**Leaf flavonoids of a morphologically divergent Ficus deltoidea var. bilobata accession versus typical var. bilobata**

Ficus deltoidea varieties are hard to identify from leaf shape alone. One accession assigned to var. bilobata at Kuala Terengganu looked morphologically different and was also distinct by DNA sequencing. Its leaves were profiled by UHPLC-TOF mass spectrometry alongside typical var. bilobata from the same area.

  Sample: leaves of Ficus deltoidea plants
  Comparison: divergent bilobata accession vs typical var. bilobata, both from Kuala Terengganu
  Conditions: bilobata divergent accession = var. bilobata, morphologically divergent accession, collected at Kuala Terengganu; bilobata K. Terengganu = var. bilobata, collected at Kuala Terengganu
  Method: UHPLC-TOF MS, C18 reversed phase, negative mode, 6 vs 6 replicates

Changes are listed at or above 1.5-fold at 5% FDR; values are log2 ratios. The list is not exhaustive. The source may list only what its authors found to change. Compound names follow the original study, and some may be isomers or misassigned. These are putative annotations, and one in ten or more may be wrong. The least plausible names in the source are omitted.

Of 12 compounds tested, 7 were higher and 4 lower in “bilobata divergent accession” than in “bilobata K. Terengganu”.

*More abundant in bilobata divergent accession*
Name,Log2 ratio,Replicates agreeing
6-C-Xylopyranosyl-8-C-arabinopyranosylapigenin,+11.6,6/6
Schaftoside,+10.7,6/6
6-C-Arabinopyranosyl-8-C-xylopyranosylapigenin,+10.0,6/6
"Apigenin 6,8-di-C-arabinoside",+9.7,6/6
Vicenin III,+8.7,6/6
Isoschaftoside,+6.6,6/6
Rhoifolin,+3.6,6/6

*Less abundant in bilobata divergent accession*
Compound,Log2 ratio,Replicates agreeing
Isovitexin 2''-O-rhamnoside,-6.7,6/6
Orientin 2''-O-rhamnoside,-6.2,6/6
Vitexin,-3.6,6/6
Isovitexin,-2.8,6/6

The divergent accession contains large amounts of schaftoside and arabinosyl and xylosyl apigenin di-C-glycosides that are barely detected in typical var. bilobata. It has much less isovitexin 2''-O-rhamnoside and orientin 2''-O-rhamnoside. Because this accession also differs genetically, it may not represent ordinary var. bilobata, and the contrast may reflect a distinct lineage rather than variation within one variety.